# N-Acetyl-beta-glucosaminylamine

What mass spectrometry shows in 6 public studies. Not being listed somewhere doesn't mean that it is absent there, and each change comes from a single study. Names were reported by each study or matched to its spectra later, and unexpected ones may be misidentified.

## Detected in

  cecal contents (Mus musculus) [2 studies]
  meconium (Homo sapiens) [1 study]
  feces (Homo sapiens) [1 study]
  placenta (Mus musculus) [1 study]
  feces (Mus musculus) [1 study]

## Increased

  antibiotic treatment vs untreated, in feces of female C57BL/6J mice: 1.8x (n=8)